**MGDG 36:4**

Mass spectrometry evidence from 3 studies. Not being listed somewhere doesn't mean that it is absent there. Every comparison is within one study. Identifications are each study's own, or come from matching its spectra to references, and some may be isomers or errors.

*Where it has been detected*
- seedling (Arabidopsis thaliana)	1 study
- seed (Chenopodium album)	1 study
- seed (Chenopodium formosanum)	1 study
- seed (Chenopodium quinoa)	1 study
- leaf (Solanum lycopersicum)	1 study
- fruit pericarp (Solanum lycopersicum)	1 study